Title: Astilbin

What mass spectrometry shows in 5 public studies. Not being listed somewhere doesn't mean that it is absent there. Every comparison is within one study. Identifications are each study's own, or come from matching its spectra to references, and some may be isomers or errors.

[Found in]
- root (Fragaria x ananassa) [1 study]
- needle (Pinus nigra) [1 study]
- callus (Rhododendron bailiense) [1 study]
- wine (Vitis vinifera) [1 study]
- cane (Vitis vinifera) [1 study]